## 1,3-Dimethyluric acid

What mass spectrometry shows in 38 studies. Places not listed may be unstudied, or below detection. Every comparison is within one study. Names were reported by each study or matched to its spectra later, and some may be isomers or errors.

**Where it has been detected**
blood plasma (Homo sapiens): 13 studies
blood serum (Homo sapiens): 9 studies
feces (Homo sapiens): 8 studies
urine (Homo sapiens): 6 studies
colostrum (Homo sapiens): 1 study
meconium (Homo sapiens): 1 study
saliva (Homo sapiens): 1 study

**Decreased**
EDTA blood plasma of adults; transplant recipients at acute GvHD onset vs healthy sibling donors: 2.6x (n=12)
feces of human infants at risk of allergy; 12 months vs 6 months, vaginally delivered non-allergic infants: 2.5x (n=39)